Small molecules in mature Mongolian horse milk (Equus caballus) by HILIC LC-MS, negative ion mode

Mares of the Mongolian breed in Inner Mongolia were milked at least two weeks after foaling. The milk was frozen, then extracted with cold solvent to remove proteins and some lipids. Hydrophilic metabolites were measured by hydrophilic interaction chromatography and high-resolution tandem mass spectrometry in negative ion mode.

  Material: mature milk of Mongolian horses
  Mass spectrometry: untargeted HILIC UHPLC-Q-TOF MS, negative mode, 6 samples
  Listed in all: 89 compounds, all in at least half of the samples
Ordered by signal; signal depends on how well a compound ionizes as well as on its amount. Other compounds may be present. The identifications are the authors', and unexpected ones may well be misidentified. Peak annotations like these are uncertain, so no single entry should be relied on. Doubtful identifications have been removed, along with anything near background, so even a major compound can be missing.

| rank | molecule |
| --- | --- |
| 1 | FA 18:3 |
| 2 | Oleic acid |
| 3 | Uridine |
| 4 | N-Acetylglucosamine 1-phosphate |
| 5 | Lauric acid |
| 6 | Palmitic acid |
| 7 | Palmitoleic acid |
| 8 | Capric acid |
| 9 | Glutamic acid |
| 10 | Linoleic acid |
| 11 | Caprylic acid |
| 12 | Citric acid |
| 13 | Glycerophosphoethanolamine |
| 14 | Ketoleucine |
| 15 | Malic acid |
| 16 | LPE 18:2 |
| 17 | Myristoleic acid |
| 18 | Stearic acid |
| 19 | Allantoin |
| 20 | 2-Hydroxyglutaric acid |
| 21 | UDP-glucose |
| 22 | Dehydroascorbic acid |
| 23 | FA 20:1 |
| 24 | 2-Oxoglutaric acid |
| 25 | 2-Hydroxyisocaproic acid |
| 26 | Indoxyl sulfate |
| 27 | Threonine |
| 28 | Valine |
| 29 | Benzoic acid |
| 30 | Inosine |
| 31 | Daidzein |
| 32 | 6-Phosphogluconic acid |
| 33 | Pentadecanoic acid |
| 34 | Serine |
| 35 | 4-Pyridoxic acid |
| 36 | Uric acid |
| 37 | IMP |
| 38 | Riboflavin |
| 39 | Galactose |
| 40 | PC 34:2 |
| 41 | Isoleucine |
| 42 | Taurine |
| 43 | 3-Hydroxybutyric acid |
| 44 | PE 36:3 |
| 45 | PI 36:2 |
| 46 | PC 34:3 |
| 47 | 3'-Galactosyllactose |
| 48 | LPE 18:1 |
| 49 | PE 36:4 |
| 50 | PI 16:0_18:1 |
| 51 | FA 13:0 |
| 52 | cis-Aconitic acid |
| 53 | 2-Hydroxybutyric acid |
| 54 | PE 34:2 |
| 55 | PE 34:3 |
| 56 | PS 18:0_18:2 |
| 57 | Ornithine |
| 58 | GDP-mannose |
| 59 | Pyridoxal |
| 60 | Cholesterol sulfate |
| 61 | PE 38:5 |
| 62 | GDP-fucose |
| 63 | Kynurenic acid |
| 64 | LPE 16:0 |
| 65 | Glycerol 3-phosphate |
| 66 | N-Acetylglutamic acid |
| 67 | PC 36:3 |
| 68 | PC 36:4 |
| 69 | PE 36:2 |
| 70 | PC 32:2 |
| 71 | Arachidic acid |
| 72 | Proline |
| 73 | Hypotaurine |
| 74 | Phosphoethanolamine |
| 75 | Hydroxyphenyllactic acid |
| 76 | 2-Phosphoglyceric acid |
| 77 | 3-Hydroxyoctanoic acid |
| 78 | PE 34:1 |
| 79 | PI 38:4 |
| 80 | Dihydroxyacetone phosphate |
| 81 | Deoxyinosine |
| 82 | N-Acetylglucosamine |
| 83 | Ascorbic acid |
| 84 | Azelaic acid |
| 85 | Isobutyrylglycine |
| 86 | FA 24:1 |
| 87 | Pseudouridine |
| 88 | PI 38:5 |
| 89 | PS 18:0_20:4 |

An 18:3 fatty acid gives the strongest signal, in line with the high linolenic acid content of mare's milk from pasture-fed animals. The isomer is not specified. Medium-chain lauric, capric and caprylic acids rank high, and the legume isoflavone daidzein is detected, most likely from forage.